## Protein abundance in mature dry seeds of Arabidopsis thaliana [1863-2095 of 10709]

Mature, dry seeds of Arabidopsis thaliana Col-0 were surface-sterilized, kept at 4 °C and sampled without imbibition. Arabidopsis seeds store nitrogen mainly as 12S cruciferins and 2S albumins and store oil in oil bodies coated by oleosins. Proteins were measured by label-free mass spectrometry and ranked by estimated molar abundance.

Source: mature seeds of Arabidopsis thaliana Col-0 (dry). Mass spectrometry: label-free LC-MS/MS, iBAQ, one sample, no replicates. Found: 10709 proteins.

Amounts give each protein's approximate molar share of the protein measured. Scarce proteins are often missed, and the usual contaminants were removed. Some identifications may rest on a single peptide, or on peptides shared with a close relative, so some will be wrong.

• At4g28300 – Formin-like protein (DUF1421); 41 ppm
• PRS4 – Ribose-phosphate pyrophosphokinase 4; 41 ppm
• At3g55430 – glucan endo-1,3-beta-D-glucosidase; 41 ppm
• PP2AA2 – Serine/threonine-protein phosphatase 2A 65 kDa regulatory subunit A beta isoform; 41 ppm
• RGGA – RGG repeats nuclear RNA binding protein A; 41 ppm
• ABA2 – Xanthoxin dehydrogenase; 41 ppm
• PVA11 – Vesicle-associated protein 1-1; 41 ppm
• KDSA1 – 2-dehydro-3-deoxyphosphooctonate aldolase 1; 41 ppm
• SPDSYN2 – Spermidine synthase 2; 41 ppm
• At1g22280 – Probable protein phosphatase 2C 9; 41 ppm
• COQ3 – Ubiquinone biosynthesis O-methyltransferase, mitochondrial; 41 ppm
• OOP – Organellar oligopeptidase A, chloroplastic/mitochondrial; 41 ppm
• At2g04690 – Pyridoxamine 5'-phosphate oxidase family protein; 40 ppm
• At1g64710 – Alcohol dehydrogenase-like 4; 40 ppm
• At3g58140 – Phenylalanine--tRNA ligase, chloroplastic/mitochondrial; 40 ppm
• MSI1 – Histone-binding protein MSI1; 40 ppm
• FTSZ1 – Cell division protein FtsZ homolog 1, chloroplastic; 40 ppm
• RPL14A – Large ribosomal subunit protein eL14z; 40 ppm
• SYP22 – Syntaxin-22; 40 ppm
• NTRC – NADPH-dependent thioredoxin reductase 3; 40 ppm
• At5g24165 – (thale cress) hypothetical protein; 40 ppm
• AVPL1 – Pyrophosphate-energized membrane proton pump 2; 40 ppm
• NOP5-2 – Probable nucleolar protein 5-2; 40 ppm
• At3g18860 – Transducin family protein / WD-40 repeat family protein; 40 ppm
• LFR – Armadillo repeat-containing protein LFR; 40 ppm
• ATE1; 40 ppm
• BXL7 – Probable beta-D-xylosidase 7; 40 ppm
• RABB1B – Ras-related protein RABB1b; 40 ppm
• PME32 – Probable pectinesterase/pectinesterase inhibitor 32; 40 ppm
• RANGAP1 – RAN GTPase-activating protein 1; 40 ppm
• JMJ30 – Lysine-specific demethylase JMJ30; 40 ppm
• TTM1 – Inorganic pyrophosphatase TTM1; 40 ppm
• At2g27680 – At2g27680/F15K20.22; 40 ppm
• CYP71B26 – Cytochrome P450 71B26; 40 ppm
• LHCB4.1 – Chlorophyll a-b binding protein CP29.1, chloroplastic; 40 ppm
• CPEFG – Elongation factor G, chloroplastic; 40 ppm
• HIPP27 – Heavy metal-associated isoprenylated plant protein 27; 40 ppm
• PGL3 – 6-phosphogluconolactonase 3, chloroplastic; 40 ppm
• RPL1 – Large ribosomal subunit protein uL1c; 40 ppm
• TENA_E – Bifunctional TENA-E protein; 39 ppm
• At5g64430 – At5g64430; 39 ppm
• AAE7 – Acetate/butyrate--CoA ligase AAE7, peroxisomal; 39 ppm
• At1g27300 – F17L21.9; 39 ppm
• BG2 – Glucan endo-1,3-beta-glucosidase, acidic isoform; 39 ppm
• At3g01250 – At3g01250; 39 ppm
• PME44 – Probable pectinesterase/pectinesterase inhibitor 44; 39 ppm
• PSAL – Photosystem I reaction center subunit XI, chloroplastic; 39 ppm
• AL4 – PHD finger protein ALFIN-LIKE 4; 39 ppm
• TIC110 – Protein TIC110, chloroplastic; 39 ppm
• RPS1 – Small ribosomal subunit protein bS1c; 39 ppm
• SNX2A – Sorting nexin 2A; 39 ppm
• RPL3A – Large ribosomal subunit protein uL3c; 39 ppm
• 4CLL7 – 4-coumarate--CoA ligase-like 7; 39 ppm
• AT5G41970; 39 ppm
• SCPL48 – Serine carboxypeptidase-like 48; 39 ppm
• AAK6 – Adenylate kinase isoenzyme 6 homolog; 39 ppm
• QCR6-1 – Cytochrome b-c1 complex subunit 6-1, mitochondrial; 39 ppm
• FKBP16-3 – Peptidyl-prolyl cis-trans isomerase FKBP16-3, chloroplastic; 39 ppm
• At2g31490 – At2g31490; 39 ppm
• CIA1 – Protein CIA1; 39 ppm
• SEC221 – 25.3 kDa vesicle transport protein SEC22-1; 39 ppm
• At1g29660 – GDSL esterase/lipase At1g29660; 39 ppm
• RPL24 – Large ribosomal subunit protein uL24c; 38 ppm
• PRP19B – Pre-mRNA-processing factor 19 homolog 2; 38 ppm
• IAR4 – Pyruvate dehydrogenase E1 component subunit alpha-2, mitochondrial; 38 ppm
• At4g23680 – Bet v I/Major latex protein domain-containing protein; 38 ppm
• SCPL45 – Serine carboxypeptidase-like 45; 38 ppm
• NDPK2 – Nucleoside diphosphate kinase II, chloroplastic; 38 ppm
• At4g36210 – Transmembrane/coiled-coil protein (DUF726); 38 ppm
• PTAC16 – Protein PLASTID TRANSCRIPTIONALLY ACTIVE 16, chloroplastic; 38 ppm
• At4g14100 – Uncharacterized protein At4g14100; 38 ppm
• At1g21000 – (thale cress) hypothetical protein; 38 ppm
• CLO – 110 kDa U5 small nuclear ribonucleoprotein component CLO; 38 ppm
• CCR1 – Cinnamoyl-CoA reductase 1; 38 ppm
• At1g22200 – Endoplasmic reticulum vesicle transporter protein; 38 ppm
• At2g33210 – Chaperonin CPN60-like 1, mitochondrial; 38 ppm
• EMB2731 – ER membrane protein complex subunit 8/9 homolog; 38 ppm
• NFYB1 – Nuclear transcription factor Y subunit B-1; 38 ppm
• CYP84A1 – Cytochrome P450 84A1; 38 ppm
• TIC55 – Protein TIC 55, chloroplastic; 38 ppm
• At5g61970 – Signal recognition particle subunit SRP68; 38 ppm
• At3g60810 – (thale cress) hypothetical protein; 38 ppm
• MAGO – Protein mago nashi homolog; 38 ppm
• RZ1A – Glycine-rich RNA-binding protein RZ1A; 38 ppm
• ANN1 – Annexin D1; 38 ppm
• At5g58090 – Glucan endo-1,3-beta-glucosidase 6; 38 ppm
• At5g23890 – AT5G23890 protein; 38 ppm
• At4g08310 – AT4G08310 protein; 38 ppm
• TOL2 – TOM1-like protein 2; 38 ppm
• TMN7 – Transmembrane 9 superfamily member 7; 38 ppm
• At1g23750 – F5O8.30 protein; 38 ppm
• GLX2-4 – Probable hydroxyacylglutathione hydrolase 2, chloroplastic; 38 ppm
• SDT – Spermidine sinapoyl-CoA acyltransferase; 38 ppm
• RPP0C – Large ribosomal subunit protein uL10x; 38 ppm
• At4g30310 – FGGY carbohydrate kinase domain-containing protein; 38 ppm
• At2g16595 – Translocon-associated protein subunit alpha; 38 ppm
• At2g18110 – Elongation factor 1-delta 2; 38 ppm
• SPH5 – S-protein homolog 5; 38 ppm
• AXS2 – UDP-D-apiose/UDP-D-xylose synthase 2; 38 ppm
• TIF4A-2 – Eukaryotic initiation factor 4A-2; 38 ppm
• FLK – Flowering locus K homology domain; 38 ppm
• DAPF – Diaminopimelate epimerase, chloroplastic; 37 ppm
• At5g45310 – AT5g45310/K9E15_9; 37 ppm
• RHIP1 – RGS1-HXK1-interacting protein 1; 37 ppm
• LHCB4.2 – Chlorophyll a-b binding protein CP29.2, chloroplastic; 37 ppm
• AT1G03220; 37 ppm
• At1g05350 – Ubiquitin-like modifier-activating enzyme 5; 37 ppm
• At3g30841 – Metalloenzyme domain-containing protein; 37 ppm
• At3g02760 – Histidine--tRNA ligase, cytoplasmic; 37 ppm
• HXK1 – Hexokinase-1; 37 ppm
• CML14 – Probable calcium-binding protein CML14; 37 ppm
• RPL9 – Large ribosomal subunit protein bL9c; 37 ppm
• RPN13 – 26S proteasome regulatory subunit RPN13; 37 ppm
• RRF – Ribosome-recycling factor, chloroplastic; 37 ppm
• LIP5 – Protein HOMOLOG OF MAMMALIAN LYST-INTERACTING PROTEIN 5; 37 ppm
• At3g53560 – Uncharacterized protein; 37 ppm
• LOX1 – Linoleate 9S-lipoxygenase 1; 37 ppm
• CLPP4 – ATP-dependent Clp protease proteolytic subunit 4, chloroplastic; 37 ppm
• At5g51830 – Probable fructokinase-7; 37 ppm
• At5g56100 – Oleosin; 37 ppm
• STR9 – Rhodanese-like domain-containing protein 9, chloroplastic; 37 ppm
• AAE5 – Probable acyl-activating enzyme 5, peroxisomal; 37 ppm
• At4g32940 – Vacuolar-processing enzyme gamma-isozyme; 37 ppm
• YKT61 – VAMP-like protein YKT61; 37 ppm
• At3g07570 – Cytochrome b561 and DOMON domain-containing protein At3g07570; 37 ppm
• NDB2 – External alternative NAD(P)H-ubiquinone oxidoreductase B2, mitochondrial; 37 ppm
• AT4G17720; 37 ppm
• APUM5 – Pumilio homolog 5; 37 ppm
• At5g67630 – RuvB-like helicase; 37 ppm
• VCS – Enhancer of mRNA-decapping protein 4; 37 ppm
• KAT1 – 3-ketoacyl-CoA thiolase 1, peroxisomal; 36 ppm
• MFP1 – MAR-binding filament-like protein 1; 36 ppm
• CYP71A26 – Cytochrome P450 71A26; 36 ppm
• NCER1 – Neutral ceramidase 1; 36 ppm
• At1g68220 – Aerobic coproporphyrinogen-III oxidase (DUF1218); 36 ppm
• RDR1 – RNA-dependent RNA polymerase 1; 36 ppm
• RPL6 – Large ribosomal subunit protein uL6c; 36 ppm
• CYP37 – Peptidyl-prolyl cis-trans isomerase CYP37, chloroplastic; 36 ppm
• At2g34810 – Berberine bridge enzyme-like 16; 36 ppm
• At4g39680 – SAP domain-containing protein; 36 ppm
• FXG1 – Alpha-L-fucosidase 3; 36 ppm
• PUX5 – Plant UBX domain-containing protein 5; 36 ppm
• At4g10320 – Isoleucine--tRNA ligase, cytoplasmic; 36 ppm
• UGD2 – UDP-glucose 6-dehydrogenase 2; 36 ppm
• PATL2 – Patellin-2; 36 ppm
• At3g03330 – AT3g03330/T21P5_25; 36 ppm
• At3g62560 – small monomeric GTPase; 36 ppm
• SAP130A; 36 ppm
• At1g60420 – Probable nucleoredoxin 1; 36 ppm
• At4g12340 – AT4g12340/T4C9_180; 36 ppm
• FER4 – Ferritin-4, chloroplastic; 36 ppm
• At1g77670 – At1g77670; 36 ppm
• petC – Cytochrome b6-f complex iron-sulfur subunit, chloroplastic; 36 ppm
• ENO3 – Cytosolic enolase 3; 36 ppm
• RPN9B – 26S proteasome non-ATPase regulatory subunit 13 homolog B; 36 ppm
• SDP6 – Glycerol-3-phosphate dehydrogenase SDP6, mitochondrial; 36 ppm
• LACS6 – Long chain acyl-CoA synthetase 6, peroxisomal; 36 ppm
• PHB2 – Prohibitin-2, mitochondrial; 36 ppm
• AT1G34827; 36 ppm
• AT5G46950; 36 ppm
• At3g03320 – ASCH domain-containing protein; 36 ppm
• RPS3C – Small ribosomal subunit protein uS3x; 36 ppm
• WIT1 – WPP domain-interacting tail-anchored protein 1; 36 ppm
• ACLA-1 – ATP-citrate synthase alpha chain protein 1; 36 ppm
• PAE11 – Pectin acetylesterase 11; 36 ppm
• VHA-H – V-type proton ATPase subunit H; 36 ppm
• NLP2 – Deaminated glutathione amidase, chloroplastic/cytosolic; 36 ppm
• At1g44820 – At1g44820; 36 ppm
• MPPalpha2 – Probable mitochondrial-processing peptidase subunit alpha-2, chloroplastic/mitochondrial; 35 ppm
• XPO1 – Protein EXPORTIN 1A; 35 ppm
• RPL7D – Large ribosomal subunit protein uL30w; 35 ppm
• At1g65985 – Uncharacterized protein At1g65985; 35 ppm
• M17 – Late embryogenesis abundant protein M17; 35 ppm
• At3g26770 – Alcohol dehydrogenase-like protein; 35 ppm
• PRA1B2 – PRA1 family protein B2; 35 ppm
• PMDH2 – Malate dehydrogenase 2, peroxisomal; 35 ppm
• MOS11 – Protein MODIFIER OF SNC1 11; 35 ppm
• UGT71B7 – UDP-glycosyltransferase 71B7; 35 ppm
• At1g64950 – Cytochrome P450; 35 ppm
• BGLU25 – Probable inactive beta-glucosidase 25; 35 ppm
• At5g24130 – Polypyrimidine tract-binding-like protein; 35 ppm
• PAI1 – N-(5'-phosphoribosyl)anthranilate isomerase 1, chloroplastic; 35 ppm
• D2HGDH – D-2-hydroxyglutarate dehydrogenase, mitochondrial; 35 ppm
• LSM6A – Sm-like protein LSM6A; 35 ppm
• At1g51650 – ATP synthase subunit epsilon, mitochondrial; 35 ppm
• TIC32 – Short-chain dehydrogenase TIC 32, chloroplastic; 35 ppm
• At5g19150 – ATP-dependent (S)-NAD(P)H-hydrate dehydratase; 35 ppm
• PHS1 – Alpha-glucan phosphorylase 1; 35 ppm
• VTI11 – Vesicle transport v-SNARE 11; 35 ppm
• ADF2 – Actin-depolymerizing factor 2; 35 ppm
• At5g27430 – Signal peptidase complex subunit 3B; 35 ppm
• At1g76020 – Thioredoxin-like fold domain-containing protein; 34 ppm
• At2g44920 – Thylakoid lumenal 15 kDa protein 1, chloroplastic; 34 ppm
• UBP12 – Ubiquitin C-terminal hydrolase 12; 34 ppm
• DEGP8 – Protease Do-like 8, chloroplastic; 34 ppm
• GRF8 – 14-3-3-like protein G-BOX factor 14 kappa; 34 ppm
• At3g17770 – At3g17770; 34 ppm
• TET4 – Tetraspanin-4; 34 ppm
• At3g59840 – Allyl alcohol dehydrogenase-like protein; 34 ppm
• AAE13 – Malonate--CoA ligase; 34 ppm
• At5g08180 – H/ACA ribonucleoprotein complex subunit 2-like protein; 34 ppm
• RPL13D – Large ribosomal subunit protein eL13x; 34 ppm
• VHA-D – V-type proton ATPase subunit D; 34 ppm
• PCBER1 – Phenylcoumaran benzylic ether reductase 1; 34 ppm
• RABA4A – Ras-related protein RABA4a; 34 ppm
• CCD4 – Probable carotenoid cleavage dioxygenase 4, chloroplastic; 34 ppm
• At4g15930 – Dynein light chain; 34 ppm
• At1g55265 – Uncharacterized protein; 34 ppm
• At1g20050 – Probable 3-beta-hydroxysteroid-Delta(8),Delta(7)-isomerase; 34 ppm
• At5g11560 – ER membrane protein complex subunit 1; 34 ppm
• UBP1C – Oligouridylate-binding protein 1C; 34 ppm
• At5g20660 – Zn-dependent exopeptidases superfamily protein; 34 ppm
• SEC61G2; 34 ppm
• RPS15AD – Small ribosomal subunit protein uS8x; 34 ppm
• CCB1 – Protein COFACTOR ASSEMBLY OF COMPLEX C SUBUNIT B CCB1, chloroplastic; 34 ppm
• BRR2A – DExH-box ATP-dependent RNA helicase DExH12; 34 ppm
• NAD-ME2 – NAD-dependent malic enzyme 2, mitochondrial; 34 ppm
• NQR; 34 ppm
• IPI:F1; 34 ppm
• GILT – Gamma-interferon-responsive lysosomal thiol protein; 34 ppm
• NMT3 – Phosphoethanolamine N-methyltransferase 3; 34 ppm
• DRMH1 – Dormancy-associated protein homolog 1; 33 ppm
• RPS21C – Small ribosomal subunit protein eS21y; 33 ppm
• FTSH4 – ATP-dependent zinc metalloprotease FTSH 4, mitochondrial; 33 ppm
• EIF2B – Eukaryotic translation initiation factor 2 subunit beta; 33 ppm
• At5g01390 – J domain-containing protein; 33 ppm
• U2B'' – U2 small nuclear ribonucleoprotein B''; 33 ppm
• At3g18270 – Dipeptide epimerase; 33 ppm
• AT5G56350; 33 ppm
• ChiC – Class V chitinase; 33 ppm
• ARP4 – Actin-related protein 4; 33 ppm
• At5g07360 – Amidase family protein; 33 ppm
• ISS1 – Aromatic aminotransferase ISS1; 33 ppm